## Root metabolites of a high-protein, low-oil soybean substitution line versus its recurrent parent Suinong14

A chromosome segment substitution line carries one or a few chromosome segments from wild soybean (ZYD00006) in the genetic background of the cultivar Suinong14. This line was chosen for high seed protein and low seed oil. Roots of the line and of Suinong14 were harvested at 85 days of development and profiled by untargeted liquid chromatography–mass spectrometry in negative ion mode.

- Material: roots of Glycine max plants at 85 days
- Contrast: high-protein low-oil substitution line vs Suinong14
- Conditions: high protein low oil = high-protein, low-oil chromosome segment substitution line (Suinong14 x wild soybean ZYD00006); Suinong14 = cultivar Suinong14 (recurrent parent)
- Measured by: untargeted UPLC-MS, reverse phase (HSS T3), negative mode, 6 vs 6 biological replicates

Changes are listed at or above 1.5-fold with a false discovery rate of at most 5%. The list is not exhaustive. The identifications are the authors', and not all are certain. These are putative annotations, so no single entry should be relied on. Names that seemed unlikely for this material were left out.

Of 117 compounds tested, 23 were higher and 25 lower in “high protein low oil” than in “Suinong14”.

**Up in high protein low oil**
metabolite	fold	same direction in
LPE 18:3	50×	6/6
Gln-Tyr	26×	6/6
Asn-Tyr	4.3×	6/6
LPE 18:2	4×	6/6
Riboflavin	3.2×	6/6
2-Oxoglutaric acid	2.9×	6/6
Gln-Phe	2.8×	6/6
Gly-Tyr	2.6×	6/6
Glutamic acid	2.6×	6/6
Ile-Phe	2.3×	6/6
2-Isopropylmalic acid	2.2×	6/6
Guanosine	2.1×	6/6
Ala-Ala	1.9×	6/6
Leu-Tyr	1.9×	6/6
Glutamine	1.8×	6/6
Ala-Ile	1.8×	6/6
Indole-3-acetic acid	1.8×	6/6
Glu-Leu	1.7×	6/6
Malic acid	1.7×	6/6
Gln-Leu	1.7×	6/6
Aconitic acid	1.6×	6/6
9-HODE	1.6×	6/6
2,7,4'-Trihydroxyisoflavanone	1.6×	6/6

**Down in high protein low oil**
name	fold	same direction in
6''-O-Acetylglycitin	60×	6/6
His-Pro	17×	6/6
Pheophorbide A	11×	6/6
LPI 18:2	7.8×	6/6
Glycerol 3-phosphate	6.1×	6/6
Allantoic acid	5×	6/6
UMP	4×	6/6
LPE 18:1	3.8×	6/6
Aspartic acid	2.9×	6/6
Arg-Leu	2.7×	6/6
LPA 18:2	2.5×	6/6
N-Acetylglucosamine 6-phosphate	2.5×	6/6
LPG 16:0	2.5×	6/6
N2-Acetylornithine	2.5×	6/6
Gln-Pro	2.3×	6/6
Galactopinitol B	2.2×	6/6
Soyasaponin A1	2.1×	6/6
Orotic acid	1.9×	6/6
Tryptophan	1.8×	6/6
His-Leu	1.8×	6/6
Ferulic acid	1.8×	6/6
Soyacerebroside I	1.7×	6/6
3-Methyl-2-oxovaleric acid	1.7×	6/6
Methionine	1.7×	6/6
Isoliquiritigenin	1.5×	6/6

Glutamate, glutamine, 2-oxoglutarate and many dipeptides are higher in the substitution line's roots, which points to a shift in nitrogen and amino acid metabolism. Lysophospholipids moved in both directions: LPE 18:3 rose about 50-fold while LPE 18:1, LPI 18:2 and LPA 18:2 fell, and 6''-O-acetylglycitin dropped most of all. Differences may stem from genes inside the introduced wild segment, and the dipeptide assignments from untargeted annotation are tentative.